== PC P-16:0_20:4 ==

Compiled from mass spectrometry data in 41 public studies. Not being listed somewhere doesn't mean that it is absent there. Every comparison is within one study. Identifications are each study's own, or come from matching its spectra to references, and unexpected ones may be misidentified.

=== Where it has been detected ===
• blood plasma (Homo sapiens); 9 studies
• blood serum (Homo sapiens); 3 studies
• heart (Mus musculus); 2 studies
• blood serum (Mus musculus); 2 studies
• blood serum (Rattus norvegicus); 2 studies
• brain (Eleutheronema tetradactylum); 1 study
• skin fibroblasts (Homo sapiens); 1 study
• glioma cells (Homo sapiens); 1 study
• kidney (Homo sapiens); 1 study
• gastric cancer cell lines (Homo sapiens); 1 study
• bronchial epithelial lining fluid (Homo sapiens); 1 study
• sputum (Homo sapiens); 1 study
• Ramos cells (Homo sapiens); 1 study
• saliva (Homo sapiens); 1 study
• feces (Homo sapiens); 1 study
• hepatopancreas (Macrobrachium rosenbergii); 1 study
• gastrocnemius muscle (Mus musculus); 1 study
• lung (Mus musculus); 1 study
• brain (Mus musculus); 1 study
• sperm (Mus musculus); 1 study
• C2C12 cells (Mus musculus); 1 study
• blood plasma (Mus musculus); 1 study
• epididymal white adipose tissue (Mus musculus); 1 study
• skeletal muscle (Mus musculus); 1 study
• visceral white adipose tissue (Mus musculus); 1 study
• embryonic stem cells (Mus musculus); 1 study
• liver (Mus musculus); 1 study
• skeletal muscle satellite cells (Ovis aries); 1 study
• left ventricle (Papio anubis); 1 study
• blood plasma (Rattus norvegicus); 1 study
• cardiomyocytes (Rattus norvegicus); 1 study
• heart (Sus scrofa); 1 study

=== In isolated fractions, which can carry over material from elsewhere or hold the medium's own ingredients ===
• Huh7 cells, Golgi apparatus (Homo sapiens); 1 study

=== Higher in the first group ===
• brain hemisphere of adult male mice; transient MCAO (5 days, control liposomes) vs sham: 2.1x (n=5)
• human Ramos Burkitt lymphoma cells; oligomycin (1 µM overnight) vs untreated, BCR knockout: 1.9x (n=4)

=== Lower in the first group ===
• EDTA blood plasma of adults; transplant recipients at acute GvHD onset vs healthy sibling donors: 1.8x (n=12)
• human EDTA blood plasma from adults in HLA-identical sibling stem cell transplant pairs; transplant recipients at acute GVHD onset vs healthy sibling donors: 1.6x (n=26)
• blood serum of adult male C57BL/6J mice; high-fat diet vs standard diet, wild type: 1.8x (n=4)
• blood serum of adult male C57BL/6J mice; high-fat diet vs standard diet, NQO1 transgenic: 1.8x (n=5)